**Protocatechuic acid**

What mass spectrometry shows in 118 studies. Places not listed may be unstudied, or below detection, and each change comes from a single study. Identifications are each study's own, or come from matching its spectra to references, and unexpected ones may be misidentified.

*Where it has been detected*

- feces (Homo sapiens)  14 studies
- feces (Mus musculus)  11 studies
- urine (Homo sapiens)  6 studies
- cecal contents (Mus musculus)  6 studies
- cecal contents (Gallus gallus)  4 studies
- blood plasma (Homo sapiens)  3 studies
- blood plasma (Mus musculus)  3 studies
- colon contents (Mus musculus)  3 studies
- blood serum (Homo sapiens)  2 studies
- fruit and vegetable juice (Malus domestica with Brassica oleracea with Rubus fruticosus with Citrus aurantiifolia with Zingiber officinale)  2 studies
- intestinal contents (Mus musculus)  2 studies
- grain (Oryza sativa)  2 studies
- cecal contents (Rattus norvegicus)  2 studies
- bark (Acacia mearnsii)  1 study
- hindgut (Apis mellifera)  1 study
- seed (Arabidopsis thaliana)  1 study
- whole organism (Bombyx mori)  1 study
- rumen fluid (Bos grunniens)  1 study
- rumen fluid (Bos taurus)  1 study
- blood plasma (Bos taurus)  1 study
- leaf (Bougainvillea spectabilis)  1 study
- leaf (Camellia sinensis)  1 study
- rectal contents (Capra hircus)  1 study
- pericarp (Capsicum annuum)  1 study
- seed (Capsicum annuum)  1 study
- placenta (Capsicum annuum)  1 study
- calyx (Capsicum annuum)  1 study
- fruit stalk (Capsicum annuum)  1 study
- fruit pith (Citrus reticulata)  1 study
- needle (Cryptomeria fortunei)  1 study
- leaf (Espeletia spp.)  1 study
- intestinal contents (Gallus gallus)  1 study
- root (Gossypium hirsutum)  1 study
- saliva (Homo sapiens)  1 study
- beer residue (Hordeum vulgare with Triticum dicoccon)  1 study
- leaf (Kandelia obovata)  1 study
- flower bud (Malus domestica)  1 study
- root (Medicago sativa)  1 study
- leaf (Medicago sativa)  1 study
- feces (Mus musculus with Chlamydia muridarum)  1 study
- liver (Mus musculus)  1 study
- leaf (Nicotiana benthamiana)  1 study
- leaf (Nicotiana tabacum with Enterobacter hormaechei)  1 study
- leaf (Nicotiana tabacum)  1 study
- blood plasma (Oryctolagus cuniculus)  1 study
- leaf (Osmanthus fragrans)  1 study
- colonic contents (Ovis aries)  1 study
- feces (Ovis aries)  1 study
- root (Peucedanum praeruptorum)  1 study
- stem (Peucedanum praeruptorum)  1 study
- leaf (Peucedanum praeruptorum)  1 study
- flower (Peucedanum praeruptorum)  1 study
- fruit (Peucedanum praeruptorum)  1 study
- hemolymph (Plagiodera versicolora)  1 study
- root (Prunus mume with Prunus persica)  1 study
- root (Prunus mume)  1 study
- stem (Prunus mume)  1 study
- stem (Prunus mume with Prunus persica)  1 study
- feces (Rattus norvegicus)  1 study
- feces (Rhinolophus ferrumequinum)  1 study
- callus (Rhododendron bailiense)  1 study
- cultured cells (Roseovarius nubinhibens)  1 study
- bark (Salix integra)  1 study
- bark (Salix miyabeana)  1 study
- bark (Salix × jiangsuensis)  1 study
- shoot (Secale cereale)  1 study
- whole plant (Spirodela polyrhiza)  1 study
- blood serum (Sus scrofa)  1 study
- feces (Sus scrofa)  1 study
- feces (Trachemys scripta elegans)  1 study
- leaf (Triticum aestivum)  1 study
- grain (Triticum aestivum)  1 study
- flower (Vitex negundo)  1 study
- stem (Vitex negundo)  1 study
- leaf (Vitex negundo)  1 study
- cane (Vitis vinifera)  1 study
- leaf (Withania somnifera)  1 study
- pasture forage (microbial community)  1 study
- hindgut (microbial community with Apis mellifera)  1 study
- supragingival dental plaque (microbial community with Homo sapiens)  1 study
- rhizosphere soil (microbial community with Arachis hypogaea)  1 study

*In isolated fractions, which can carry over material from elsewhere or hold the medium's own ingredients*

- flower, culture medium (Dendrobium officinale)  1 study
- proximal colon, mucus (Mus musculus)  1 study
- mid colon, mucus (Mus musculus)  1 study
- cultured cells, culture medium (Saccharomyces cerevisiae)  1 study

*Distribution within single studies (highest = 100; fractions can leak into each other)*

- Capsicum annuum: fruit stalk 100, seed 74, calyx 23, placenta 11, down to pericarp 8

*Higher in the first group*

- oral live C. muridarum vs SPG control, day 7 [feces of female C57BL/6J mice]: 2.8× (n=6)
- live vs heat-inactivated oral C. muridarum, day 7 [feces of female C57BL/6J mice]: 2.5× (n=6)
- 12 months vs 6 months, vaginally delivered non-allergic infants [feces of human infants at risk of allergy]: 9.1× (n=39)
- azithromycin exposure vs no antibiotic [feces of male C57BL/6J mice]: 7.4× (n=10)
- fecal microbiota transplantation vs none after antibiotics, both PRV-infected (2 dpi) [feces of mice]: 15× (n=4)
- inflammatory bowel disease vs healthy controls [human feces]: 4.1× (n=43)
- black rice varieties vs brown rice varieties [mature unmilled grains of Asian rice (Oryza sativa) varieties]: 570× (n=4)
- red rice varieties vs brown rice varieties [mature unmilled grains of Asian rice (Oryza sativa) varieties]: 180× (n=4)
- black rice varieties vs red rice varieties [mature unmilled grains of Asian rice (Oryza sativa) varieties]: 2.6× (n=24)
- esca scorched leaves vs healthy vines [leaves of field-grown Vitis vinifera 'Malvasia Fina' vines]: quantified only in scorched (n=6)
- esca scorched vs chlorotic leaves [leaves of field-grown Vitis vinifera 'Malvasia Fina' vines]: quantified only in scorched (n=6)
- October (5 °C soil, cold acclimation) vs September (20 °C soil), cv. Zhaodong [roots of field-grown Medicago sativa (alfalfa) on saline-alkali soil]: 3.6× (n=4)
- super-premium vs standard quality wines [experimental Cabernet Sauvignon red wines from Chilean vineyards]: 2.3× (n=7)

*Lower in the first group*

- high vs low responders to metformin [feces of people taking metformin]: 2.2× (n=23)
- hd4 mutant vs wild type [dehusked grain of Hassawi red rice (Oryza sativa)]: 4.4× (n=3)
- multiplex Hd2/Hd4/Hd5/GS3/GN1a/Sd1 mutant vs wild type [dehusked grain of Hassawi red rice (Oryza sativa)]: 2.4× (n=3)
- 4-day antibiotics vs untreated, mid colon [mucus layer scraped from the mid colon of mice]: 3.7× (n=8)
- cv. Zhaodong vs cv. Blue Moon, September (20 °C soil) [roots of field-grown Medicago sativa (alfalfa) on saline-alkali soil]: 3× (n=4)

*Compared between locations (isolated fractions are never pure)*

- calyx vs pericarp [Capsicum annuum]: 2.7× higher (n=3)
- stipe vs calyx [Capsicum annuum]: 4.6× higher (n=3)
- seed vs pericarp [Capsicum annuum]: 9.4× higher (n=3)